Title: Flag leaf specialised metabolites of spring wheat under continuous deficit irrigation at heading

Spring wheat (Triticum aestivum cv. Tybalt) was grown in pots in a greenhouse. After stem elongation, droughted pots were left to dry down and then received 40% of the water given to well-watered controls, in small doses every other day. Flag leaves of main shoots were harvested at the start of heading, 77 days after sowing and one day after watering. Their semi-polar extracts were profiled by reverse-phase LC-MS in negative mode, and the analysis focused on annotated specialised metabolites such as flavone glycosides and benzoxazinoids.

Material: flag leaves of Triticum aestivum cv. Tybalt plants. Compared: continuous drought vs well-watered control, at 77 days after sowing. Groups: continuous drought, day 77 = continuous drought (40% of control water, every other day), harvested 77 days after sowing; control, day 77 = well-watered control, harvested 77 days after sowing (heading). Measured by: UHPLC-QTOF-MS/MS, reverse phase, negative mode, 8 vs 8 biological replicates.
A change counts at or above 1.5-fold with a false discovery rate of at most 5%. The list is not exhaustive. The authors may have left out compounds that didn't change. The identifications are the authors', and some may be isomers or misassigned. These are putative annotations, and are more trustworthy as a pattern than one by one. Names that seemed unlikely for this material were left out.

Of 14 compounds compared, 2 were higher and none lower in “continuous drought, day 77” than in “control, day 77”.

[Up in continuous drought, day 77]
name	fold_change	consistent_replicates
Apigenin 6,8-di-C-pentoside (tentative)	1.7-fold	7/8
Tricin di-O-hexoside	1.7-fold	8/8

Both compounds listed as higher under this watering regime are flavone glycosides: an apigenin di-C-pentoside and a tricin di-O-hexoside. Many flavone glycoside annotations in wheat are putative, because they rest on fragmentation patterns rather than reference standards, and isomers cannot always be told apart.